**CL 66:4**

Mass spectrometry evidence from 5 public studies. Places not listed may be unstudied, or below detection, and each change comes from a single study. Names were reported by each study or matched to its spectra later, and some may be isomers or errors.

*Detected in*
* CHO-K1 GS cells (Cricetulus griseus) — 1 study
* CHO-K1 cells (Cricetulus griseus) — 1 study
* CHO-DXB11 cells (Cricetulus griseus) — 1 study
* skin fibroblasts (Homo sapiens) — 1 study
* brown adipose tissue (Mus musculus) — 1 study
* RAW264.7 cells (Mus musculus) — 1 study
* cultured cells (Mycolicibacterium smegmatis) — 1 study
* cultured cells (Saccharomyces cerevisiae) — 1 study

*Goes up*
* patA deletion vs wild type, in Mycolicibacterium smegmatis mc2 155 cells grown to mid-log phase in 7H9 medium: 2-fold (n=6)